Metabolites of Bacillus siamensis BT-9-1 colonies on yeast extract–mannitol agar, positive-ion LC-MS

Bacillus siamensis BT-9-1 is a root-nodule endophyte of the wild legume Sophora davidii that helps the nitrogen-fixing symbiont Mesorhizobium metallidurans tolerate saline–alkali stress. Colonies grown for 5 days on standard yeast extract–mannitol agar (pH 7.5) were washed, extracted with cold 80% methanol and analysed by untargeted reverse-phase LC-MS in positive ion mode, which favours amines, amino acids, nucleosides and polar lipids.

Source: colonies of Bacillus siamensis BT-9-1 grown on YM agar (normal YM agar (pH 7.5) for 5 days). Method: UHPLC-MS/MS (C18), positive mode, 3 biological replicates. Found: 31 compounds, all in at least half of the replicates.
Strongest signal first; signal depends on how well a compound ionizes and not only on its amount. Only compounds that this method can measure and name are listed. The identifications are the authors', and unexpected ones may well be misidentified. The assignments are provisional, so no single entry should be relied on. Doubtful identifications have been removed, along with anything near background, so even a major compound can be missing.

Rank	Name
1	LPE 15:0
2	Val-Phe
3	Val-Pro
4	Leu-Pro
5	Adenosine
6	5'-Methylthioadenosine
7	Adenine
8	Leu-Ala
9	Guanosine
10	Pantetheine
11	Riboflavin
12	Isoleucine
13	Gly-Leu
14	cAMP
15	Spermidine
16	Betaine
17	Thr-Leu
18	Ala-Leu
19	Tyrosine
20	Glutamic acid
21	Pantothenic acid
22	Xanthine
23	N6-Acetyllysine
24	Lysine
25	Histidine
26	Threonine
27	Arginine
28	Ala-Lys
29	N-Acetylornithine
30	Ala-Gln
31	Pyridoxal 5'-phosphate

A 15:0 lysophosphatidylethanolamine dominates the signal, consistent with the 15-carbon branched fatty acids typical of Bacillus membranes. Many short dipeptides such as Val-Phe, Val-Pro and Leu-Pro follow; these may partly derive from peptides in the yeast extract of the medium. Adenosine, 5'-methylthioadenosine and spermidine, linked through polyamine synthesis, are also among the detected compounds.